Polar metabolites and lipids in human temporomandibular joint lavage fluid from patients with temporomandibular disorder (HILIC, positive ion mode)

Temporomandibular disorder covers painful and dysfunctional conditions of the jaw joint, including displacement of the articular disc. During arthrography, sterile saline was injected into the upper joint compartment, mixed with the joint contents by jaw movement and withdrawn, giving synovial fluid diluted in saline. Synovial fluid derives mostly from blood plasma filtered through the joint lining, with added secretions from synovial cells.

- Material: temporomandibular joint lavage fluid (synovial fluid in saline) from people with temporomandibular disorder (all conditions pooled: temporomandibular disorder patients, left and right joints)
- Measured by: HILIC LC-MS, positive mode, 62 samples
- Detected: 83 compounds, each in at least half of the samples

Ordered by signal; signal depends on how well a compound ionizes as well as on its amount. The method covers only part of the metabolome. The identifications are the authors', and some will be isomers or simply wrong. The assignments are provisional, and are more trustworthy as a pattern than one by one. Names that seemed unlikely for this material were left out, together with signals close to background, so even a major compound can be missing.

Rank	Metabolite
1	Arginine
2	Betaine
3	CAR 2:0
4	Creatinine
5	PC 16:0_18:2
6	Carnitine
7	PC 18:1_18:1
8	Leucine
9	PC 16:0_20:4
10	Valine
11	PC 18:0_20:4
12	CAR 3:0
13	Ornithine
14	Choline
15	PC 16:0_20:5
16	Phenylalanine
17	ADMA
18	PC 18:0_18:1
19	CAR 4:0
20	3-Aminoisobutyric acid
21	Taurine
22	Dimethylglycine
23	CAR 5:0
24	N6,N6,N6-Trimethyllysine
25	SM 34:1;O2
26	CAR 8:0
27	PC 18:0_22:6
28	PC O-16:0/20:4
29	3-Methylhistidine
30	Cystine
31	CAR 6:0
32	LPC 18:2
33	Methionine
34	Urocanic acid
35	Hypoxanthine
36	PC P-16:0_18:1
37	Trimethylamine N-oxide
38	Adenosine
39	1-Methylnicotinamide
40	Pro-Hyp
41	LPC 18:0
42	CAR 4:0;OH
43	Threonine
44	N1-Methyl-2-pyridone-5-carboxamide
45	Glutarylcarnitine
46	PC 14:0_16:0
47	LPC 18:1
48	Creatine
49	Phenylacetylglutamine
50	Histidine
51	CAR 10:1
52	Phosphocholine
53	Glutamic acid
54	Glycerophosphocholine
55	Tryptophan
56	CAR 10:0
57	SM 18:1;O2/18:0
58	LPC 20:4
59	CAR 5:0;OH
60	Nicotinamide
61	N-Acetylarginine
62	1-Methylinosine
63	SM 18:1;O2/22:0
64	LPC 14:0
65	Inosine
66	SM 18:1;O2/18:1
67	LPC 16:1
68	SM 18:1;O2/14:0
69	Adenine
70	LPC O-16:0
71	CAR 12:1
72	CAR 18:2
73	CAR 14:2
74	CAR 16:0
75	CAR 18:1
76	CAR 14:1
77	LPC 15:0
78	CAR 12:0
79	LPC 22:6
80	LPC 17:0
81	CAR 16:1
82	CAR 14:0
83	Cytidine

Arginine, betaine, acetylcarnitine and creatinine lead the list, and a graded series of short-chain acylcarnitines and several phosphatidylcholines follow, a composition resembling a diluted plasma filtrate. Microbially derived compounds such as trimethylamine N-oxide and phenylacetylglutamine also appear. Levels depend on how much saline was mixed with each sample, and traces of blood from the puncture could contribute lipids. The 62 samples include left and right joints, so many patients contributed two samples and the number of individuals is smaller than the number of samples.